Human EDTA plasma metabolites after holding blood at 25 °C versus 4 °C before centrifugation, non-fasting donors

Blood from non-fasting healthy adults was collected into EDTA tubes and left as whole blood at room temperature (25 °C) or at 4 °C for about 5 to 210 minutes before centrifugation. The comparison asks which plasma metabolites are sensitive to the temperature at which blood waits before plasma is separated. Metabolites were measured by untargeted reversed-phase LC-MS.

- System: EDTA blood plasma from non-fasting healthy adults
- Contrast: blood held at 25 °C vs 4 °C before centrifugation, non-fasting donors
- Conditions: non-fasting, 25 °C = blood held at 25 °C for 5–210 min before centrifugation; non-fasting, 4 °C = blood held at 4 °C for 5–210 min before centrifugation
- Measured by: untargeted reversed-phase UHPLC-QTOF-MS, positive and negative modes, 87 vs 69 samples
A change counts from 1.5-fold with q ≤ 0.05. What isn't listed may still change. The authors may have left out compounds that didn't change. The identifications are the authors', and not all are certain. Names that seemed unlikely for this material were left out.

Of 8 compounds compared, 2 were higher and none lower in “non-fasting, 25 °C” than in “non-fasting, 4 °C”.

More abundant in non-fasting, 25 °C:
- CAR 18:2: 1.5x, 68/87 agree
- Hypoxanthine: 1.5x, 61/87 agree

Hypoxanthine, a purine breakdown product, and the acylcarnitine CAR 18:2 are higher after room-temperature holding. The replicates are repeat samples, taken at several delay times, from 28 donors, not independent individuals.